Title: 12-Methyltetradecanoic acid

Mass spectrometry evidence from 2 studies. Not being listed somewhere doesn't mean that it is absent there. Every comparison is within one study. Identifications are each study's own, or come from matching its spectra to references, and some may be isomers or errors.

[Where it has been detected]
  feces (Homo sapiens)	1 study
  cecal contents (Mus musculus)	1 study

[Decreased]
  infants vs their mothers [human feces]: 2.3× (n=65)